## Escherichia coli clinical isolate MS14384: polar metabolites in pooled human serum compared with RPMI 1640

Cells of the clinical Escherichia coli isolate MS14384 were grown overnight in LB broth. They were then incubated for 2 h at 37 °C either in pooled human serum or in RPMI 1640 defined medium. After cold-PBS quenching and washing, metabolites were extracted with methanol–water and measured by HILIC LC–MS in negative ion mode. Serum is used here to mimic conditions the bacterium meets in the blood during sepsis.

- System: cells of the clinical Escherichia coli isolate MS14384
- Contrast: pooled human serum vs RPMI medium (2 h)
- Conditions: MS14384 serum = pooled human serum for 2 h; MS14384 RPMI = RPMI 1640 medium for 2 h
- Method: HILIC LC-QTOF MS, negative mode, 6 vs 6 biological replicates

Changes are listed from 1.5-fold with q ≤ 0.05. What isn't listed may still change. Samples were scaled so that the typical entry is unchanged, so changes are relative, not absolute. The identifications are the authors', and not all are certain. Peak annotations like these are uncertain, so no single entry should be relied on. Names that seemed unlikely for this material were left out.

Of 85 compounds tested, 13 were higher and 10 lower in “MS14384 serum” than in “MS14384 RPMI”.

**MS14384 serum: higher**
Name,Fold
Histidine,5.2x
4-Hydroxyphenylpyruvic acid,5.1x
S-Adenosylhomocysteine,5.1x
2-Methylcitric acid,3.3x
Vaccenic acid,3x
Tyrosine,2.8x
Fructose,2.3x
Phenylalanine,2.2x
Glycerol 3-phosphate,1.9x
Stearic acid,1.7x
dAMP,1.6x
Myristic acid,1.6x
Palmitic acid,1.5x

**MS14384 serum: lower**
Molecule,Fold
Trehalose,11x
CMP,5x
Glucose 1-phosphate,4.7x
Alanine,3.9x
Glucose 6-phosphate,3.7x
2-Isopropylmalic acid,3.1x
Succinic acid,3x
Glutamic acid,2.6x
UDP,2.4x
GABA,2.4x

Trehalose falls sharply in serum-exposed cells, together with glucose 1-phosphate and glucose 6-phosphate. This fits with RPMI 1640 containing more glucose than serum. Several free fatty acids, including vaccenic acid (the main unsaturated fatty acid of E. coli), as well as tyrosine, phenylalanine and 4-hydroxyphenylpyruvic acid, are higher after serum exposure.